Glu-Val

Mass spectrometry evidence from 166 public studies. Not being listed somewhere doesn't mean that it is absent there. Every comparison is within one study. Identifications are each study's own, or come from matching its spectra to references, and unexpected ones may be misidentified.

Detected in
feces (Mus musculus)	20 studies
feces (Homo sapiens)	15 studies
blood serum (Mus musculus)	13 studies
blood serum (Homo sapiens)	6 studies
liver (Mus musculus)	6 studies
blood plasma (Homo sapiens)	5 studies
colon contents (Mus musculus)	5 studies
cecal contents (Mus musculus)	5 studies
rumen fluid (Bos taurus)	4 studies
intestinal contents (Mus musculus)	3 studies
colon (Mus musculus)	3 studies
feces (Rattus norvegicus)	3 studies
urine (Homo sapiens)	2 studies
cultured cells (Klebsiella pneumoniae)	2 studies
blood serum (Ovis aries)	2 studies
blood serum (Rattus norvegicus)	2 studies
mycelium (Verticillium dahliae)	2 studies
coral fragment (Acropora digitifera)	1 study
intestinal contents (Acrossocheilus fasciatus)	1 study
hemolymph (Apis mellifera)	1 study
liver (Aquarana catesbeiana)	1 study
cultured cells (Bacillus siamensis)	1 study
cultured cells (Bacteria)	1 study
rumen fluid (Bos grunniens)	1 study
jejunum (Bos grunniens)	1 study
jejunum (Bos grunniens with Escherichia coli)	1 study
jejunum (Bos grunniens with Escherichia coli with Pediococcus pentosaceus)	1 study
rectal contents (Bos taurus)	1 study
blood serum (Bos taurus)	1 study
jejunal contents (Bos taurus)	1 study
feces (Bos taurus)	1 study
skeletal muscle (Capra hircus)	1 study
rumen fluid (Capra hircus)	1 study
antler tip mesenchyme (Cervus nippon)	1 study
pistil (Clematis)	1 study
hindgut (Cyprinus carpio)	1 study
hindgut (Cyprinus carpio with Aeromonas hydrophila)	1 study
intestinal contents (Cyprinus carpio)	1 study
larva (Danio rerio)	1 study
hepatopancreas (Eriocheir sinensis)	1 study
cultured cells (Escherichia coli)	1 study
root (Fragaria x ananassa)	1 study
blood plasma (Gallus gallus)	1 study
cecal contents (Gallus gallus)	1 study
root (Glycine max)	1 study
seed (Glycine max)	1 study
cultured cells (Helicobacter pylori)	1 study
bronchoalveolar lavage fluid (Homo sapiens)	1 study
Hep3B cells (Homo sapiens)	1 study
A2780/DDP cells (Homo sapiens)	1 study
saliva (Homo sapiens)	1 study
hemolymph (Macrobrachium rosenbergii)	1 study
intestinal contents (Micropterus salmoides)	1 study
tumor-associated macrophages (Mus musculus)	1 study
heart left ventricle (Mus musculus)	1 study
feces (Mus musculus with Limosilactobacillus fermentum)	1 study
blood plasma (Mus musculus)	1 study
intestine (Mus musculus)	1 study
subcutaneous adipose tissue (Mus musculus)	1 study
colonic contents (Mus musculus)	1 study
intestinal contents (Mus musculus with Escherichia coli)	1 study
kidney (Mus musculus)	1 study
leaf (Nicotiana tabacum)	1 study
rumen fluid (Ovis aries)	1 study
colonic contents (Ovis aries)	1 study
hepatopancreas (Penaeus vannamei)	1 study
leaf (Populus deltoides)	1 study
phloem (Populus deltoides)	1 study
cultured cells (Proteus mirabilis)	1 study
cecal contents (Rattus norvegicus)	1 study
colon (Rattus norvegicus)	1 study
esophagus (Rattus norvegicus)	1 study
liver (Rattus norvegicus)	1 study
feces (Rhinolophus ferrumequinum)	1 study
cultured cells (Salmonella enterica)	1 study
shoot (Secale cereale)	1 study
intestinal contents (Siniperca chuatsi)	1 study
cultured cells (Streptomyces coelicolor)	1 study
colon contents (Sus scrofa)	1 study
longissimus dorsi muscle (Sus scrofa)	1 study
feces (Trachemys scripta elegans)	1 study
cane (Vitis vinifera)	1 study
fermented mung bean sour liquid (microbial community with Vigna radiata)	1 study
soil (microbial community with Glycine max)	1 study
rhizosphere soil (microbial community with Zea mays)	1 study
fermented vegetable (microbial community with Brassica napus with Allium chrysanthum)	1 study

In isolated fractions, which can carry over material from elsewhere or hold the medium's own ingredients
cultured cells, culture medium (Akkermansia muciniphila)	1 study
cell suspension culture, soluble fraction (Arabidopsis thaliana)	1 study
cultured cells, culture medium (Bacillus sp. HC-1)	1 study
cultured cells, culture medium (Enterococcus faecium)	1 study
cultured cells, culture medium (Gordonia sp. HAEJ-1)	1 study
urine, extracellular vesicles (Homo sapiens)	1 study
Caco-2 cells, culture medium (Homo sapiens)	1 study
cultured cells, culture medium (Leucobacter sp. HA-1 with Bacillus sp. HC-1)	1 study
cultured cells, culture medium (Leucobacter sp. HA-1 with Gordonia sp. HAEJ-1)	1 study
cultured cells, culture medium (Limosilactobacillus fermentum)	1 study
cultured cells, culture medium (microbial community)	1 study

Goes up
high-fat diet vs normal chow, both under normal light/dark cycle — cecal contents of male C57BL/6J mice — 11-fold (n=6)
6400 µmol/L uric acid (48 h) vs plain MRS medium — conditioned MRS culture medium of Limosilactobacillus fermentum strain M5e grown anaerobically — 1.9-fold (n=3)
Asian longhorned beetle adult feeding (48 h) vs no beetles — leaves of Populus deltoides 'Shalinyang' poplar trees — 4.7-fold (n=3)

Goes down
high-fat diet vs normal diet, both with LPS — blood serum of LPS-treated mice — 1.9-fold (n=6)
Leucobacter sp. HA-1 grown vs uninoculated, in medium with Gordonia sp. HAEJ-1 lysate — culture supernatant of 1/10 LB medium supplemented with Gordonia sp. HAEJ-1 cell-lysate supernatant — 1.7-fold (n=3)
cefaclor exposure vs no antibiotic — feces of male C57BL/6J mice — 1.7-fold (n=10)